## PE O-16:0_16:1

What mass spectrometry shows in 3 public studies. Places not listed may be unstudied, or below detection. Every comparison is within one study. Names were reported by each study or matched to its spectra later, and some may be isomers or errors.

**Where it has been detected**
  DLD-1 cells (Homo sapiens)	1 study
  LIM1215 cells (Homo sapiens)	1 study
  C2C12 cells (Mus musculus)	1 study